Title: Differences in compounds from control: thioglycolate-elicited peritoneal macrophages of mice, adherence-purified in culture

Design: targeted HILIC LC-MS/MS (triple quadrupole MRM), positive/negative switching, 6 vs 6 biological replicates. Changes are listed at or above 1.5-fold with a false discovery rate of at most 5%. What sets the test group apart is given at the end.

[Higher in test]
compound,factor,q
Glycerophosphocholine,8.8-fold,6e-07
Taurine,6.6-fold,2e-05
Citrulline,6.2-fold,8e-07
Creatine,5.9-fold,7e-06
GABA,4.7-fold,1e-05
Thiamine monophosphate,4.7-fold,9e-05
Biopterin,3.4-fold,0.0003
5'-Methylthioadenosine,2.9-fold,0.01
Argininosuccinic acid,2.9-fold,0.001
S-Adenosylhomocysteine,2.7-fold,0.01
Phosphocholine,2.5-fold,0.003
Glutamic acid,2.2-fold,0.004
AMP,2.1-fold,0.04
Aspartic acid,1.9-fold,0.04

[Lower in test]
name,factor,q
Pyridoxine,2.4-fold,0.01
NAD+,2-fold,0.007
Methionine sulfoxide,1.7-fold,0.01

The comparison: M1 polarization with LPS ± IFN-γ (12 h) vs unpolarized. Thioglycolate-elicited peritoneal macrophages from untreated mice were purified by adherence. They were then stimulated for 12 hours with lipopolysaccharide, with or without interferon-γ, to drive the pro-inflammatory M1 state, and compared with unstimulated cells. M1 macrophages express inducible nitric oxide synthase, which converts arginine into nitric oxide and citrulline and needs tetrahydrobiopterin as a cofactor. The unstimulated cells were collected at the start of the period and were not held in culture for another 12 hours.

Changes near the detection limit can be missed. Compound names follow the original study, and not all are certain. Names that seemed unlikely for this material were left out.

Citrulline and argininosuccinic acid rise, as expected when inducible nitric oxide synthase consumes arginine and citrulline is recycled. Biopterin also rises, consistent with induced synthesis of the enzyme's cofactor, while NAD+ falls, as it often does in LPS-activated macrophages. Because the unstimulated cells were not kept in culture for the same 12 hours, some changes, such as in taurine or creatine, may reflect time in culture as well as stimulation.